Polar metabolites of human OVCAR-8 ovarian carcinoma cells with a non-targeting sgRNA

OVCAR-8 is a human high-grade serous ovarian carcinoma cell line. Here it carries a non-targeting CRISPR guide RNA and is the control in a study of lipid remodeling and ferroptosis. Water-soluble metabolites were extracted from whole cells and measured by HILIC LC-MS with polarity switching, with identities matched to a library of chemical standards.

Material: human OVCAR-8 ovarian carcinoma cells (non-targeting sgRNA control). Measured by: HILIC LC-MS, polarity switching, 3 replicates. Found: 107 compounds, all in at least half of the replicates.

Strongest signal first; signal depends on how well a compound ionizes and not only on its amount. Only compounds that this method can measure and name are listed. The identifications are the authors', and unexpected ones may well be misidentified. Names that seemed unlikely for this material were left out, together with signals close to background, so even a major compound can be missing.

Phosphocholine; Creatine; Glycerophosphocholine; Proline; Glutamine; 1-Methylnicotinamide; Pantothenic acid; Glutathione; Malic acid; Arginine; Alanine; Glutamic acid; Betaine; Phosphocreatine; Choline; Lactic acid; Carnitine; Citric acid; Taurine; 2-Oxoglutaric acid; Hydroxyproline; Adenine.
Histidine; Phenylalanine; Leucine; Isoleucine; Creatinine; CAR 4:0; N-Acetylserine; Valine; Tyrosine; Methionine; Threonine; NAD+; N-Acetylglutamic acid; Aspartic acid; Tryptophan; Nicotinamide; beta-Alanine; S-Adenosylmethionine; ATP; Cystathionine; Lysine; CAR 3:0.
N-Acetylglutamine; Uric acid; Glutathione disulfide; Serine; Xanthine; 5'-Methylthioadenosine; Hypotaurine; N6-Acetyllysine; Citrulline; Carbamoylaspartic acid; dUMP; Glycine; Dihydroxyacetone phosphate; N-Acetylornithine; UDP-N-acetylglucosamine; Pyruvic acid; Allantoin; Orotic acid; UDP-hexose; Glyceraldehyde 3-phosphate; ADP; N-Acetylmethionine.
Pipecolic acid; Ornithine; Succinic acid; UTP; Fumaric acid; 2-Aminoadipic acid; 3-Phosphoglyceric acid; Argininosuccinic acid; Phosphoenolpyruvic acid; S-Adenosylhomocysteine; Dihydroorotic acid; Carnosine; Glucose 6-phosphate; Adenosine; AMP; Kynurenine; Glucose; Fructose 1,6-bisphosphate; CTP; Glycerol 3-phosphate; GTP; Hexose phosphate.
Guanine; Phosphoethanolamine; GDP; UDP; CAR 2:0; Ribose 1-phosphate; NADP+; Phosphoserine; Kynurenic acid: found in 2 of 3; NADH; Pseudouridine; Guanidoacetic acid; dTTP; dTMP; Sedoheptulose 7-phosphate; CDP: found in 2 of 3; NADPH; cAMP; UMP: found in 2 of 3.

Choline metabolites are prominent: phosphocholine, glycerophosphocholine and choline all rank high. Phosphocholine and choline feed phosphatidylcholine synthesis, and glycerophosphocholine is a product of its breakdown. Creatine and 1-methylnicotinamide also give strong signals. Pantothenic acid and several amino acids are components of the culture medium, and signal strength differs widely between compounds.